## Campesterol

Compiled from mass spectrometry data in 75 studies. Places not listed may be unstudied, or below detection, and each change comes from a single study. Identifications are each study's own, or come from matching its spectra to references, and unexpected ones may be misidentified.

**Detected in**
- blood plasma (Homo sapiens)  10 studies
- blood serum (Mus musculus)  8 studies
- feces (Homo sapiens)  7 studies
- blood serum (Homo sapiens)  6 studies
- feces (Mus musculus)  6 studies
- liver (Mus musculus)  4 studies
- root (Arabidopsis thaliana)  2 studies
- shoot (Arabidopsis thaliana)  2 studies
- colon contents (Mus musculus)  2 studies
- cecal contents (Mus musculus)  2 studies
- blood plasma (Mus musculus)  2 studies
- grain (Oryza sativa)  2 studies
- seed (Arabidopsis thaliana)  1 study
- seedling (Arabidopsis thaliana)  1 study
- leaf (Arabidopsis thaliana)  1 study
- guard cells (Brassica napus)  1 study
- seed (Chenopodium quinoa)  1 study
- head (Drosophila melanogaster)  1 study
- feces (Felis catus)  1 study
- leaf (Hordeum vulgare)  1 study
- whole plant (Lemna aequinoctialis)  1 study
- feces (Mus musculus with Saccharomyces boulardii)  1 study
- gastrocnemius muscle (Mus musculus)  1 study
- lung (Mus musculus)  1 study
- skeletal muscle (Mus musculus)  1 study
- anterior cortex (Mus musculus)  1 study
- cerebellum (Mus musculus)  1 study
- cerebral nuclei (Mus musculus)  1 study
- hippocampus (Mus musculus)  1 study
- diencephalon (Mus musculus)  1 study
- medulla oblongata (Mus musculus)  1 study
- midbrain (Mus musculus)  1 study
- olfactory bulb (Mus musculus)  1 study
- pons (Mus musculus)  1 study
- prostate (Mus musculus)  1 study
- placenta (Mus musculus)  1 study
- fetal serum (Mus musculus)  1 study
- cerebral cortex (Mus musculus)  1 study
- kidney (Mus musculus)  1 study
- heart (Mus musculus)  1 study
- quadriceps muscle (Mus musculus)  1 study
- leaf (Nicotiana tabacum with Enterobacter hormaechei)  1 study
- seed (Oryza sativa)  1 study
- fruit (Panax ginseng)  1 study
- leaf (Pisum sativum)  1 study
- cecal content (Rattus norvegicus)  1 study
- blood serum (Rattus norvegicus)  1 study
- liver (Rattus norvegicus)  1 study
- blood serum (Sus scrofa)  1 study
- grain flour (Triticum aestivum)  1 study
- leaf (Triticum aestivum)  1 study
- flower (Vitex negundo)  1 study
- stem (Vitex negundo)  1 study
- leaf (Vitex negundo)  1 study
- leaf (Vitis vinifera)  1 study
- rhizosphere soil (microbial community)  1 study

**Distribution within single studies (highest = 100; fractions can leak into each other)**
- Vitex negundo: stem 100, leaf 32, flower 30

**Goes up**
- cerebellum of female C57BL/6J mice | 68 weeks vs 6 weeks of age | 1.7× (n=6)
- feces of female C57BL/6J mice | antibiotic treatment vs untreated | 1.5× (n=8)
- youngest fully developed leaves of pea (Pisum sativum cv. Finale) plants grown under phosphate deficiency | 56 days (pod filling) vs 42 days (flowering), uninoculated | 2.3× (n=6)
- liver of C57BL/6 mice | postnatal day 56 vs postnatal day 21, vehicle-treated | 2.3× (n=6)
- medulla of female C57BL/6J mice | 68 weeks vs 6 weeks of age | 3.7× (n=6)
- midbrain of female C57BL/6J mice | 68 weeks vs 6 weeks of age | 1.7× (n=6)
- pons of female C57BL/6J mice | 68 weeks vs 6 weeks of age | 2.3× (n=6)

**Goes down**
- EDTA blood plasma of adults | transplant recipients at acute GvHD onset vs healthy sibling donors | 3.8× (n=12)
- blood serum of adult male C57BL/6J mice | high-fat diet vs standard diet, wild type | 2.3× (n=4)
- blood serum of adult male C57BL/6J mice | high-fat diet vs standard diet, NQO1 transgenic | 2.1× (n=5)
- blood serum of 24-week-old FVB mice | high-fat diet vs control diet, both wild type | 2× (n=6)
- blood serum of 24-week-old FVB mice | high-fat diet vs control diet, both Hi-MYC | 1.7× (n=6)
- blood serum of 87-week-old female C57BL/6J mice | calorie restriction (fasted overnight) vs ad libitum feeding (not fasted) | 2× (n=8)
- blood serum of 87-week-old female C57BL/6J mice | calorie restriction in two meals (fasted overnight) vs ad libitum feeding (not fasted) | 1.8× (n=8)
- feces of Collaborative Cross mice | 8 weeks after transfer to LBNL (LBNL chow) vs at UNC (UNC chow) | 1.7× (n=48)
- feces of pet cats | alimentary small cell lymphoma vs healthy | 3.7× (n=11)
- liver of adult male C57BL/6J mice | high-fat diet vs standard diet, wild type | 4.2× (n=5)
- liver of adult male C57BL/6J mice | high-fat diet vs standard diet, NQO1 transgenic | 3× (n=5)
- dorsolateral prostate lobes of 24-week-old FVB mice | high-fat diet vs control diet, both wild type | 2.3× (n=6)
- skeletal muscle of adult male C57BL/6J mice | high-fat diet vs standard diet, wild type | 5.6× (n=5)

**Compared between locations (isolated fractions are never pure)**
- Vitex negundo | flower vs stem | 2.7× lower (n=3)